== 3-(3-Hydroxyphenyl)propionic acid sulfate ==

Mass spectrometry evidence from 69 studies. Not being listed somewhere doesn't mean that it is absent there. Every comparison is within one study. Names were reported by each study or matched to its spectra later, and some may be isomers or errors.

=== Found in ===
• blood plasma (Homo sapiens) — 12 studies
• blood serum (Mus musculus) — 12 studies
• blood serum (Homo sapiens) — 10 studies
• blood serum (Rattus norvegicus) — 6 studies
• urine (Homo sapiens) — 5 studies
• feces (Homo sapiens) — 5 studies
• cecal contents (Mus musculus) — 4 studies
• colon contents (Mus musculus) — 2 studies
• feces (Mus musculus) — 2 studies
• blood plasma (Mus musculus) — 2 studies
• gastrocnemius muscle (Mus musculus) — 2 studies
• blood serum (Ovis aries) — 2 studies
• blood serum (Bos taurus) — 1 study
• milk (Bos taurus) — 1 study
• blood plasma (Capra hircus) — 1 study
• blood serum (Capra hircus) — 1 study
• feces (Felis catus) — 1 study
• colon (Mus musculus) — 1 study
• lung (Mus musculus) — 1 study
• prostate (Mus musculus) — 1 study
• placenta (Mus musculus) — 1 study
• fetal serum (Mus musculus) — 1 study
• heart (Mus musculus) — 1 study
• brain (Mus musculus) — 1 study
• liver (Mus musculus) — 1 study
• blood plasma (Rattus norvegicus) — 1 study

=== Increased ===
• Pangxiejiao extract 1 g/kg/d vs none, both on high-fat high-fructose diet, in blood plasma of male Sprague-Dawley rats: 28x (n=6)
• Baoyuan Decoction vs untreated, both in forced-swimming fatigue, in serum of Sprague-Dawley rats: 3.4x (n=3)
• ERRα knockout vs wild type, in hearts of 15-week-old male FVB mice: 6.4x (n=8)
• postnatal day 56 vs postnatal day 21, vehicle-treated, in liver of C57BL/6 mice: 1.8x (n=6)

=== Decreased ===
• high-fat high-fructose diet vs basal diet (10 weeks), in blood plasma of male Sprague-Dawley rats: 10x (n=6)
• transplant recipients at acute GvHD onset vs healthy sibling donors, in EDTA blood plasma of adults: 4.6x (n=12)
• high-fat diet vs normal diet, both with LPS, in blood serum of LPS-treated mice: 48x (n=6)
• ultra-processed diet vs unprocessed diet (2 weeks each, crossover), in urine (spot and 24-h) of adults in an inpatient feeding trial: 3x (n=20)